# Polar metabolites identified in human blood monocytes and monocyte-derived macrophages

CD14+ monocytes were isolated from the blood of people with rheumatoid arthritis and from healthy donors. They were analysed either undifferentiated or after 8 to 11 days of culture with IFN-gamma plus LPS (classically activated macrophages) or with IL-4 (alternatively activated macrophages), with or without a further 24-hour LPS challenge. Cell extracts were profiled by hydrophilic-interaction liquid chromatography coupled to high-resolution mass spectrometry. Compounds were identified by matching mass, fragment spectra and retention time to authentic standards, and this list names what was found across all conditions together.

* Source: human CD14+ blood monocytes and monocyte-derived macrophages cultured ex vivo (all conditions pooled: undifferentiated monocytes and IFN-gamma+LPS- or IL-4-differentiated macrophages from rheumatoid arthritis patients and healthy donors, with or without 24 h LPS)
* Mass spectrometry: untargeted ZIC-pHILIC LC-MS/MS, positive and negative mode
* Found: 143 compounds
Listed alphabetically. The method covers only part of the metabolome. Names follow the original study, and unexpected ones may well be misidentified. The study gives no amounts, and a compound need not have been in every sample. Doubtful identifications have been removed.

2-Hydroxyglutaric acid; 2-Oxoglutaric acid; 2-Phosphoglyceric acid or 3-Phosphoglyceric acid; 4-Guanidinobutanoic acid; 4-Hydroxyphenyllactic acid; 4-Hydroxyproline; 5'-Methylthioadenosine; Aconitic acid; ADP; Alanine; Allantoin; AMP.
Arginine; Argininic acid; Argininosuccinic acid; Asparagine; Aspartic acid; ATP; beta-Alanine; Betaine; Biotin; CAR 14:0; CAR 14:1; CAR 2:0.
CAR 3:0; CAR 4:0; CAR 4:0;OH; CAR 5:0; Carnitine; Carnosine; CDP-choline; CDP-ethanolamine; Choline; Citric acid; Citrulline; CMP.
CMP-N-acetylneuraminic acid; Creatine; Creatinine; Cyclic ADP-ribose; Cysteic acid; Cystine; Cytidine; Deoxycarnitine; Dihydroxyacetone phosphate; Disaccharide; Ergothioneine; FAD.
gamma-Glu-Ala; gamma-Glu-Gln; gamma-Glu-Glu; gamma-Glu-Gly; GDP; GDP-fucose; GDP-glucose; Gluconic acid; Glutamic acid; Glutamine; Glutathione; Glutathione disulfide.
Glyceric acid; Glycerol 2-phosphate; Glycerol 3-phosphate; Glycine; GMP; Guanidoacetic acid; Guanosine; Hexitol; Hexosamine; Hexosamine phosphate; Hexose diphosphate; Hexose phosphate.
Histidine; Homoarginine; Hypotaurine; IMP; Inosine; Isoleucine; Kynurenine; Lactic acid; Leucine; Lysine; Malic acid; Methionine.
Methionine sulfoxide; Methylhistidine; MG 18:1; MG 18:2; N-Acetylaspartic acid; N-Acetylaspartylglutamic acid; N-Acetylglutamic acid; N-Acetylglutamine; N-Acetylhexosamine; N-Acetylhexosamine phosphate; N-Acetylmethionine; N-Acetylneuraminic acid.
N-Acetylputrescine; N-Acetylserine; N3,N4-Dimethylarginine; N6,N6,N6-Trimethyllysine; N6-Methyllysine; NAD+; NADH; NADP+; Neopterin; Nicotinamide; Ornithine; Pantothenic acid.
Pentose phosphate; Phenylalanine; Phosphocholine; Phosphoenolpyruvic acid; Phosphoethanolamine; Proline; Pseudouridine; Pyroglutamic acid; Pyruvic acid; Quinolinic acid; S-Adenosylhomocysteine; S-Adenosylmethionine.
S-Cysteinosuccinic acid; Sedoheptulose 7-phosphate; Serine; SM with a 16:0 acyl chain; Sphinganine; Sphingosine; Succinic acid; Taurine; Thiamine; Thiamine monophosphate; Thiamine pyrophosphate; Threonine.
Tryptophan; Tyrosine; UDP; UDP-glucose; UDP-glucuronic acid; UDP-N-acetylglucosamine; UMP; Uric acid; Urocanic acid; Xanthine; Xanthosine.

The list spans central carbon metabolism (glycolytic and TCA cycle intermediates, pentose phosphate), nucleotides and nucleotide sugars, redox cofactors (NAD+, NADH, NADP+, FAD, glutathione and its disulfide), and a series of short- and long-chain acylcarnitines. Urea cycle and arginine-related compounds such as citrulline, ornithine, argininosuccinate, homoarginine and a dimethylarginine are also present, as are kynurenine, quinolinic acid and neopterin, which are tryptophan- and GTP-derived products associated with activated myeloid cells. Because all conditions are pooled, a compound named here may come from only some of the cell states.